Formononetin

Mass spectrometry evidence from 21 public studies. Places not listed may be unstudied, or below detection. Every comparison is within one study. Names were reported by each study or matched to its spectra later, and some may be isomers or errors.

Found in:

- root (Medicago sativa)  2 studies
- cecal contents (Mus musculus)  2 studies
- feces (Mus musculus)  2 studies
- leaf (Arachis hypogaea)  1 study
- rumen fluid (Bos taurus)  1 study
- rectal contents (Capra hircus)  1 study
- root (Glycine max)  1 study
- fermented soybean (Glycine max)  1 study
- leaf (Glycine max)  1 study
- leaf (Medicago sativa)  1 study
- duodenal contents (Mus musculus)  1 study
- jejunal contents (Mus musculus)  1 study
- ileal contents (Mus musculus)  1 study
- colon contents (Mus musculus)  1 study
- feces (Mus musculus with Chlamydia muridarum)  1 study
- colonic contents (Mus musculus)  1 study
- feces (Ovis aries)  1 study
- rumen contents (Ovis aries)  1 study
- rhizosphere soil (microbial community with Nicotiana tabacum with Glycine max)  1 study
- fermented soybean (microbial community with Glycine max)  1 study
- rhizosphere soil (microbial community with Arachis hypogaea)  1 study

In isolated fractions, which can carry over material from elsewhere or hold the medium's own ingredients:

- root, root exudates (Glycine max)  1 study

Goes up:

- after weaning vs before weaning — rectal feces of Hu sheep lambs — 3.6× (n=13)
- ethylene via ethephon (72 h) vs water control — leaves of 1-month-old soybean (Glycine max cv. Daewon) plants — 2.8× (n=4)
- peanut-oilseed rape rotation vs peanut monoculture — rhizosphere soil of field-grown peanut (Arachis hypogaea) plants at flowering in a long-term cropping experiment — 5.8× (n=7)
- October (5 °C soil, cold acclimation) vs September (20 °C soil), cv. Zhaodong — roots of field-grown Medicago sativa (alfalfa) on saline-alkali soil — 3.7× (n=4)
- cv. Zhaodong vs cv. Blue Moon, October (5 °C soil) — roots of field-grown Medicago sativa (alfalfa) on saline-alkali soil — 2× (n=4)
- Bradyrhizobium LZ3-2 inoculation vs uninoculated, 60 days in acidic soil — roots of Stylosanthes guianensis grown in acidic soil — 17× (n=3)
- 1 d rewatering after drought vs drought, cultivar Ganon 3 — roots of alfalfa (Medicago sativa) seedlings — 2.8× (n=6)
- 5 d rewatering after drought vs drought, cultivar Ganon 3 — roots of alfalfa (Medicago sativa) seedlings — 2.7× (n=6)
- 1 d rewatering after drought vs drought, cultivar WL168 — roots of alfalfa (Medicago sativa) seedlings — 1.8× (n=6)
- 5 d rewatering after drought vs drought, cultivar WL168 — roots of alfalfa (Medicago sativa) seedlings — 1.7× (n=6)
- drought-resistant WL168 vs drought-sensitive Ganon 3, both after 7 d drought — roots of alfalfa (Medicago sativa) seedlings — 2× (n=6)

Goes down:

- cv. Zhaodong vs cv. Blue Moon, September (20 °C soil) — roots of field-grown Medicago sativa (alfalfa) on saline-alkali soil — 1.9× (n=4)
- 7 d drought vs well watered, cultivar Ganon 3 — roots of alfalfa (Medicago sativa) seedlings — 3× (n=6)
- 7 d drought vs well watered, cultivar WL168 — roots of alfalfa (Medicago sativa) seedlings — 1.7× (n=6)